DG 18:0_18:2

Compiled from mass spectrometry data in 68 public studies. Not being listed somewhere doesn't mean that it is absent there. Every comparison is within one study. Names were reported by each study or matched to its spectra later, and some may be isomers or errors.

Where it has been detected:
• blood serum (Mus musculus) — 8 studies
• blood plasma (Homo sapiens) — 3 studies
• liver (Mus musculus) — 3 studies
• blood plasma (Mus musculus) — 3 studies
• milk (Bos taurus) — 2 studies
• blood serum (Homo sapiens) — 2 studies
• heart (Mus musculus) — 2 studies
• shoot (Arabidopsis thaliana) — 1 study
• leaf (Arachis hypogaea) — 1 study
• milk (Bos grunniens) — 1 study
• milk (Bubalus bubalis) — 1 study
• milk (Camelus bactrianus) — 1 study
• lung (Canis lupus familiaris) — 1 study
• lung (Canis lupus familiaris with Toxocara canis) — 1 study
• milk (Capra hircus) — 1 study
• seed (Coffea arabica) — 1 study
• sperm (Crassostrea gigas) — 1 study
• kidney marrow (Danio rerio) — 1 study
• milk (Equus asinus) — 1 study
• milk (Equus caballus) — 1 study
• cultured cells (Hannaella zeae) — 1 study
• HEK293T cells (Homo sapiens) — 1 study
• iPSC-derived brain organoids (Homo sapiens) — 1 study
• diabetic foot ulcer (Homo sapiens with Staphylococcus aureus) — 1 study
• HEC-1-B cells (Homo sapiens) — 1 study
• breast milk (Homo sapiens) — 1 study
• tear fluid (Homo sapiens) — 1 study
• N/TERT-1 cells (Homo sapiens) — 1 study
• A2780/DDP cells (Homo sapiens) — 1 study
• bronchial epithelial lining fluid (Homo sapiens) — 1 study
• sputum (Homo sapiens) — 1 study
• milk (Homo sapiens) — 1 study
• OVCAR-8 cells (Homo sapiens) — 1 study
• cerebral cortex (Homo sapiens) — 1 study
• corpus callosum (Homo sapiens) — 1 study
• breast cancer cell lines (Homo sapiens) — 1 study
• seed (Medicago truncatula) — 1 study
• intestinal contents (Mus musculus) — 1 study
• lung (Mus musculus) — 1 study
• feces (Mus musculus) — 1 study
• feces (Mus musculus with Romboutsia ilealis) — 1 study
• EO771 cells (Mus musculus) — 1 study
• skin wound (Mus musculus) — 1 study
• skin (Mus musculus) — 1 study
• tear fluid (Mus musculus) — 1 study
• colon (Mus musculus) — 1 study
• left ventricle (Mus musculus) — 1 study
• milk (Mus musculus) — 1 study
• colon contents (Mus musculus) — 1 study
• colon contents (Mus musculus with Toxoplasma gondii) — 1 study
• brain (Mus musculus) — 1 study
• epididymal white adipose tissue (Mus musculus) — 1 study
• skeletal muscle (Mus musculus) — 1 study
• visceral white adipose tissue (Mus musculus) — 1 study
• embryonic stem cells (Mus musculus) — 1 study
• kidney (Mus musculus) — 1 study
• bone marrow-derived megakaryocytes (Mus musculus) — 1 study
• colonic contents (Ovis aries) — 1 study
• blood serum (Ovis aries) — 1 study
• milk (Ovis aries) — 1 study
• hemolymph (Plagiodera versicolora) — 1 study
• blood serum (Rattus norvegicus) — 1 study
• feces (Rattus norvegicus) — 1 study
• backfat (Sus scrofa) — 1 study
• milk (Sus scrofa) — 1 study
• liver (Sus scrofa) — 1 study
• berry (Vitis vinifera) — 1 study
• fermented mung bean sour liquid (microbial community with Vigna radiata) — 1 study

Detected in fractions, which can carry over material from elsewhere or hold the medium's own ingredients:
• Huh7 cells, Golgi apparatus (Homo sapiens) — 1 study
• bone marrow-derived macrophages, culture medium (Mus musculus) — 1 study

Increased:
• backfat of finishing pigs; 30% DDGS diet vs control diet: 1.8-fold (n=6)
• blood serum of adult male C57BL/6J mice; high-fat diet vs standard diet, wild type: 2.5-fold (n=4)
• megakaryocytes differentiated in culture with thrombopoietin from bone marrow cells of C57BL/6J mice; day 3 vs day 1 of megakaryocyte differentiation: 3.9-fold (n=3)
• megakaryocytes differentiated in culture with thrombopoietin from bone marrow cells of C57BL/6J mice; day 7 vs day 1 of megakaryocyte differentiation: 3.6-fold (n=3)

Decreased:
• mouse EO771 breast cancer cells; palmitoleic acid (5 µM, 2 days) vs DMSO: 1.8-fold (n=3)
• colonic feces of Sprague-Dawley rats; podophyllotoxin vs control: 3.6-fold (n=7)